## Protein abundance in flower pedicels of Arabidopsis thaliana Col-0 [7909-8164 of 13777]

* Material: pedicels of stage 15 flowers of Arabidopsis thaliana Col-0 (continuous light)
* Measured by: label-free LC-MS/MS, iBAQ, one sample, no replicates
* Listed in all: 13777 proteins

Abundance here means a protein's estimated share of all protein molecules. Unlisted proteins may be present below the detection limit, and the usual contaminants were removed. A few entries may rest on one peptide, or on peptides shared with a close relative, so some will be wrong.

rank,gene_name,description,abundance (ppm)
7909,EFL2,Protein ELF4-LIKE 2,3.8
7910,At2g35130,Pentatricopeptide repeat-containing protein At2g35130,3.8
7911,At5g26760,Putative RNA polymerase II subunit B1 CTD phosphatase RPAP2 homolog,3.8
7912,At1g76065,LYR motif-containing protein 2,3.8
7913,AT5G51150,,3.8
7914,At5g08200,At5g08200,3.8
7915,At1g69210,(thale cress) hypothetical protein,3.8
7916,ROPGAP3,Rho GTPase-activating protein 3,3.8
7917,DIM1A,Ribosomal RNA small subunit methyltransferase,3.8
7918,OSB3,"Protein OSB3, chloroplastic/mitochondrial",3.8
7919,At2g34090,MEE18,3.8
7920,FIPS5,FIP1[V]-like protein,3.8
7921,At3g12180,Protein cornichon homolog 1,3.8
7922,HVA22F,HVA22-like protein f,3.8
7923,CSY1,"Citrate synthase 1, peroxisomal",3.8
7924,XRCC1,DNA-repair protein XRCC1,3.8
7925,At4g11160,"Translation initiation factor IF-2, mitochondrial",3.8
7926,RTM1,Protein RESTRICTED TEV MOVEMENT 1,3.8
7927,FBA7,"Fructose-bisphosphate aldolase 7, cytosolic",3.8
7928,GNAT9,GCN5-related N-acetyltransferase 9,3.7
7929,IDD6,"Protein indeterminate-domain 6, chloroplastic",3.7
7930,LHP1,Chromo domain-containing protein LHP1,3.7
7931,At3g49310,Uncharacterized protein At3g49310,3.7
7932,ABCG34,ABC transporter G family member 34,3.7
7933,CSTF64,Cleavage stimulating factor 64,3.7
7934,At4g37090,Uncharacterized protein,3.7
7935,At2g23930,Probable small nuclear ribonucleoprotein G,3.7
7936,LRK10L-2.5,LEAF RUST 10 DISEASE-RESISTANCE LOCUS RECEPTOR-LIKE PROTEIN KINASE-like 2.5,3.7
7937,At3g54390,Sequence-specific DNA binding transcription factor,3.7
7938,CHX23,"Cation/H(+) antiporter 23, chloroplastic",3.7
7939,At3g56510,RRM domain-containing protein,3.7
7940,FK,Delta(14)-sterol reductase,3.7
7941,At1g53440,Probable LRR receptor-like serine/threonine-protein kinase At1g53440,3.7
7942,At3g03090,D-xylose-proton symporter-like 1,3.7
7943,At4g13615,At4g13612,3.7
7944,TRM10,,3.7
7945,GG1,Guanine nucleotide-binding protein subunit gamma 1,3.7
7946,At1g30570,Probable receptor-like protein kinase At1g30570,3.7
7947,At5g50040,Pectinesterase inhibitor domain-containing protein,3.7
7948,AT1G67510,,3.7
7949,At3g47490,HNH endonuclease,3.7
7950,At2g01370,Probable transcription factor At2g01370,3.7
7951,PCO5,Plant cysteine oxidase 5,3.7
7952,At4g38090,(thale cress) hypothetical protein,3.7
7953,NPQ6,,3.7
7954,AT5G46190,,3.7
7955,At1g03440,Leucine-rich repeat (LRR) family protein,3.7
7956,At1g06790,DNA-directed RNA polymerase subunit,3.7
7957,GSTU6,Glutathione S-transferase U6,3.7
7958,IPI:B2,,3.7
7959,At4g04670,tRNA wybutosine-synthesizing protein 2/3/4,3.7
7960,emb1974,,3.7
7961,RPP8L4,Probable disease resistance RPP8-like protein 4,3.7
7962,GALS3,"Galactan beta-1,4-galactosyltransferase GALS3",3.7
7963,AHK3,Histidine kinase 3,3.7
7964,CAF1-10,Probable CCR4-associated factor 1 homolog 10,3.7
7965,AT5G17270,,3.7
7966,MAP70.4,Microtubule-associated protein 70-4,3.7
7967,RH32,DEAD-box ATP-dependent RNA helicase 32,3.7
7968,At3g54130,Ataxin-3 homolog,3.7
7969,At5g17610,Uncharacterized protein At5g17610,3.7
7970,At5g47800,BTB/POZ domain-containing protein At5g47800,3.7
7971,At1g61760,Late embryogenesis abundant (LEA) hydroxyproline-rich glycoprotein family,3.7
7972,RABH1E,Ras-related protein RABH1e,3.7
7973,TTL4,TPR repeat-containing thioredoxin TTL4,3.7
7974,CFM3B,"CRM-domain containing factor CFM3B, chloroplastic",3.7
7975,PSI1,Protein PSK SIMULATOR 1,3.7
7976,AT4G14350,,3.7
7977,At3g12710,DNA-3-methyladenine glycosylase I,3.7
7978,At3g47940,(thale cress) hypothetical protein,3.7
7979,At3g19553,Probable polyamine transporter At3g19553,3.7
7980,AAP6,Amino acid permease 6,3.7
7981,At4g22740,Glycine-rich protein,3.7
7982,APE1L,DNA-(apurinic or apyrimidinic site) endonuclease,3.7
7983,AT5G46840,,3.6
7984,At2g21440,Expressed protein,3.6
7985,At4g09630,Transmembrane protein (DUF616),3.6
7986,At2g39855,Uncharacterized protein,3.6
7987,FAX6,Protein FATTY ACID EXPORT 6,3.6
7988,At5g04550,(thale cress) hypothetical protein,3.6
7989,TCP21,Transcription factor TCP21,3.6
7990,MRE11,Double-strand break repair protein MRE11,3.6
7991,VIL2,VIN3-like protein 2,3.6
7992,PAP15,Purple acid phosphatase 15,3.6
7993,ALF4,Aberrant root formation protein 4,3.6
7994,SK2,"Shikimate kinase 2, chloroplastic",3.6
7995,AT1G31490,,3.6
7996,RBOHB,Respiratory burst oxidase homolog protein B,3.6
7997,RABA5D,Ras-related protein RABA5d,3.6
7998,At1g15230,Uncharacterized protein,3.6
7999,At2g33435,(thale cress) hypothetical protein,3.6
8000,RUG3,"RCC1 domain-containing protein RUG3, mitochondrial",3.6
8001,At5g62550,Microtubule-associated futsch-like protein,3.6
8002,At1g10140,At1g10140,3.6
8003,SPHK2,Sphingosine kinase 2,3.6
8004,At3g19370,(thale cress) hypothetical protein,3.6
8005,At1g05785,Got1/Sft2-like vescicle transport protein family,3.6
8006,At2g05790,"glucan endo-1,3-beta-D-glucosidase",3.6
8007,At5g46560,Man1-Src1p-carboxy-terminal domain protein,3.6
8008,AKRP,"Ankyrin repeat domain-containing protein, chloroplastic",3.6
8009,ARPC3,Actin-related protein 2/3 complex subunit 3,3.6
8010,CFM2,"CRM-domain containing factor CFM2, chloroplastic",3.6
8011,KTN80.3,Katanin p80 WD40 repeat-containing subunit B1 homolog KTN80.3,3.6
8012,LOH1,Ceramide synthase LOH1,3.6
8013,NPF6.2,Protein NRT1/ PTR FAMILY 6.2,3.6
8014,At1g80700,F23A5.5,3.6
8015,At3g02320,tRNA (guanine(26)-N(2))-dimethyltransferase 2,3.6
8016,At1g76440,(thale cress) hypothetical protein,3.6
8017,At1g70180,Sterile alpha motif (SAM) domain-containing protein,3.6
8018,At1g77020,DNAJ heat shock N-terminal domain-containing protein,3.6
8019,MBD2,Methyl-CpG-binding domain-containing protein 2,3.6
8020,At1g26650,Son of sevenless protein,3.6
8021,PBS1,Serine/threonine-protein kinase PBS1,3.6
8022,At5g27970,ARM repeat superfamily protein,3.6
8023,WDS,WD repeat-containing protein WDS homolog,3.6
8024,PHR1,Protein PHOSPHATE STARVATION RESPONSE 1,3.6
8025,UBA1B,UBP1-associated proteins 1B,3.6
8026,THO5A,THO complex subunit 5A,3.6
8027,At2g17300,Uncharacterized protein,3.6
8028,At2g27060,Leucine-rich repeat protein kinase family protein,3.6
8029,BASS6,"Probable sodium/metabolite cotransporter BASS6, chloroplastic",3.6
8030,CLT2,"Protein CLT2, chloroplastic",3.6
8031,UGT72D1,UDP-glycosyltransferase 72D1,3.6
8032,NIP1-2,Aquaporin NIP1-2,3.6
8033,At1g56220,Dormancy-associated protein homolog 3,3.6
8034,SAC3,Phosphoinositide phosphatase SAC3,3.5
8035,At1g02890,AAA+ ATPase domain-containing protein,3.5
8036,TADA,"tRNA(adenine(34)) deaminase, chloroplastic",3.5
8037,At5g65290,LMBR1-like membrane protein,3.5
8038,At1g16560,Post-GPI attachment to proteins factor 3,3.5
8039,ING2,PHD finger protein ING2,3.5
8040,At1g21200,F16F4.11 protein,3.5
8041,SMXL2,Protein SMAX1-LIKE 2,3.5
8042,AT1G61980,,3.5
8043,SERGT1,Peptidyl serine alpha-galactosyltransferase,3.5
8044,At1g67320,Probable DNA primase large subunit,3.5
8045,At5g37540,Peptidase A1 domain-containing protein,3.5
8046,At5g61530,Uncharacterized Rho GTPase-activating protein At5g61530,3.5
8047,AT1G75640,,3.5
8048,At3g51090,Coiled-coil 90B-like protein (DUF1640),3.5
8049,At3g29130,KxDL motif protein,3.5
8050,ARPC1A,Actin-related protein 2/3 complex subunit 1A,3.5
8051,At5g02130,Tetratricopeptide repeat (TPR)-like superfamily protein,3.5
8052,CSK,"Chloroplast sensor kinase, chloroplastic",3.5
8053,OGG1,N-glycosylase/DNA lyase OGG1,3.5
8054,RPI2,Probable ribose-5-phosphate isomerase 2,3.5
8055,CIP111,Calmodulin-interacting protein 111,3.5
8056,At3g18640,Zinc finger CCCH domain-containing protein 38,3.5
8057,ABC4,"2-carboxy-1,4-naphthoquinone phytyltransferase, chloroplastic",3.5
8058,RDM1,Protein RDM1,3.5
8059,At1g71170,"Probable 3-hydroxyisobutyrate dehydrogenase-like 2, mitochondrial",3.5
8060,At1g14270,CAAX amino terminal protease family protein,3.5
8061,NET2A,Protein NETWORKED 2A,3.5
8062,At2g26920,(thale cress) hypothetical protein,3.5
8063,At2g29900,Presenilin-like protein At2g29900,3.5
8064,At1g29030,Apoptosis inhibitory protein 5 (API5),3.5
8065,AT4G40000,,3.5
8066,At2g13290,(thale cress) hypothetical protein,3.5
8067,NTMC2T6.1,C2 domain-containing protein At1g53590,3.5
8068,At1g16250,F-box/kelch-repeat protein At1g16250,3.5
8069,At5g39800,(thale cress) hypothetical protein,3.5
8070,CRPK1,Cold-responsive protein kinase 1,3.5
8071,SCAB1,Stomatal closure-related actin-binding protein 1,3.5
8072,D6PK,Serine/threonine-protein kinase D6PK,3.5
8073,PIP5K8,Phosphatidylinositol 4-phosphate 5-kinase 8,3.5
8074,NRAMP4,Metal transporter Nramp4,3.5
8075,ULP2B,Probable ubiquitin-like-specific protease 2B,3.5
8076,At5g06250,B3 domain-containing protein At5g06250,3.5
8077,NOC2,Nucleolar complex-associated protein 2,3.5
8078,SUN3,SUN domain-containing protein 3,3.5
8079,CBSX6,CBS domain-containing protein CBSX6,3.5
8080,PXC2,Leucine-rich repeat receptor-like protein kinase PXC2,3.5
8081,SAMC2,"Probable S-adenosylmethionine carrier 2, chloroplastic",3.5
8082,At1g70280,NHL domain-containing protein,3.5
8083,UBP9,Ubiquitin carboxyl-terminal hydrolase 9,3.5
8084,At4g24880,Snurportin-1,3.5
8085,At1g16680,Chaperone DnaJ-domain superfamily protein,3.5
8086,SNL4,Paired amphipathic helix protein Sin3-like 4,3.5
8087,At5g49945,Uncharacterized protein At5g49945,3.5
8088,EMB1417,Pentatricopeptide repeat-containing protein At4g21190,3.5
8089,CBL1,Calcineurin B-like protein 1,3.5
8090,MPK9,Mitogen-activated protein kinase 9,3.5
8091,At5g11970,"ABC family ABC transporter, putative (DUF3511)",3.5
8092,B'ETA,Serine/threonine protein phosphatase 2A 59 kDa regulatory subunit B' eta isoform,3.5
8093,RPA1A,Replication protein A 70 kDa DNA-binding subunit A,3.5
8094,At2g25530,AFG1-like ATPase family protein,3.5
8095,LCR19,Defensin-like protein 183,3.5
8096,At4g33140,AT4g33140/F4I10_70,3.5
8097,AT4G16100,,3.5
8098,PLT4,Probable polyol transporter 4,3.5
8099,At4g26310,Elongation factor P (EF-P) family protein,3.5
8100,At5g23490,Uncharacterized protein,3.5
8101,At3g57940,RNA cytidine acetyltransferase 2,3.4
8102,ASK18,SKP1-like protein 18,3.4
8103,GID1C,Gibberellin receptor GID1C,3.4
8104,SBT4.11,Subtilisin-like protease SBT4.11,3.4
8105,At4g04180,P-loop containing nucleoside triphosphate hydrolases superfamily protein,3.4
8106,At5g63010,Diphthine methyltransferase,3.4
8107,AT2G39210,,3.4
8108,At5g25770,Alpha/beta-Hydrolases superfamily protein,3.4
8109,At3g48440,Zinc finger CCCH domain-containing protein 43,3.4
8110,At1g19860,Zinc finger CCCH domain-containing protein 6,3.4
8111,At1g53050,F8L10.9 protein,3.4
8112,HRD1B,ERAD-associated E3 ubiquitin-protein ligase HRD1B,3.4
8113,At4g19450,Major facilitator superfamily protein,3.4
8114,LPEAT2,Lysophospholipid acyltransferase LPEAT2,3.4
8115,At4g27350,"Membrane lipoprotein lipid attachment site-like protein, putative (DUF1223)",3.4
8116,At4g32050,Neurochondrin family protein,3.4
8117,At5g65880,At5g65880,3.4
8118,FRS8,Protein FAR1-RELATED SEQUENCE 8,3.4
8119,SPP3B,Probable sucrose-phosphatase 3b,3.4
8120,At5g07800,Flavin-containing monooxygenase FMO GS-OX-like 9,3.4
8121,AXY4L,xyloglucan O-acetyltransferase 2,3.4
8122,SCPL31,Serine carboxypeptidase-like 31,3.4
8123,At3g26950,Transmembrane protein,3.4
8124,SAC4,Phosphoinositide phosphatase SAC4,3.4
8125,At5g09960,(thale cress) hypothetical protein,3.4
8126,SP1L3,Protein SPIRAL1-like 3,3.4
8127,MLO8,MLO-like protein 8,3.4
8128,ATJ10,Chaperone protein dnaJ 10,3.4
8129,At5g65180,AT5G65180 protein,3.4
8130,At2g19400,non-specific serine/threonine protein kinase,3.4
8131,HPT1,"Homogentisate phytyltransferase 1, chloroplastic",3.4
8132,RAP2-6,Ethylene-responsive transcription factor RAP2-6,3.4
8133,CPK4,Calcium-dependent protein kinase 4,3.4
8134,TPS8,"Probable alpha,alpha-trehalose-phosphate synthase [UDP-forming] 8",3.4
8135,AT1G16850,,3.4
8136,CER26L,Protein ECERIFERUM 26-like,3.4
8137,SMP1,Pre-mRNA-splicing factor SLU7-A,3.4
8138,At2g31820,Ankyrin repeat family protein,3.4
8139,ZFWD1,Zinc finger CCCH domain-containing protein 48,3.4
8140,AIP2,E3 ubiquitin-protein ligase AIP2,3.4
8141,POLA3,,3.4
8142,AHL5,AT-hook motif nuclear-localized protein 5,3.4
8143,At1g48570,RanBP2-type domain-containing protein,3.4
8144,At3g54980,"Pentatricopeptide repeat-containing protein At3g54980, mitochondrial",3.4
8145,RH18,DEAD-box ATP-dependent RNA helicase 18,3.4
8146,B'ZETA,Serine/threonine protein phosphatase 2A 59 kDa regulatory subunit B' zeta isoform,3.4
8147,At2g03690,"Ubiquinone biosynthesis protein COQ4 homolog, mitochondrial",3.4
8148,FKBP17-1,"Peptidyl-prolyl cis-trans isomerase FKBP17-1, chloroplastic",3.4
8149,ASF1A,Probable histone chaperone ASF1A,3.4
8150,At2g36930,Expressed protein,3.4
8151,ASHR2,Histone-lysine N-methyltransferase ASHR2,3.4
8152,SAG21,"Protein SENESCENCE-ASSOCIATED GENE 21, mitochondrial",3.4
8153,LARP1B,La-related protein 1B,3.4
8154,THI2.1,Thionin-2.1,3.4
8155,At5g09450,"Pentatricopeptide repeat-containing protein At5g09450, mitochondrial",3.4
8156,At5g54830,"Cytochrome b561, DM13 and DOMON domain-containing protein At5g54830",3.4
8157,At4g32920,Uncharacterized protein AT4g32920,3.4
8158,ALG12,"Dol-P-Man:Man(7)GlcNAc(2)-PP-Dol alpha-1,6-mannosyltransferase",3.4
8159,CDS1,Phosphatidate cytidylyltransferase 1,3.4
8160,At1g63850,BTB/POZ domain-containing protein At1g63850,3.4
8161,TFB1-1,General transcription and DNA repair factor IIH subunit TFB1-1,3.4
8162,TIM17-3,Mitochondrial import inner membrane translocase subunit TIM17-3,3.4
8163,SPL14,Squamosa promoter-binding-like protein 14,3.4
8164,CESA8,Cellulose synthase A catalytic subunit 8 [UDP-forming],3.4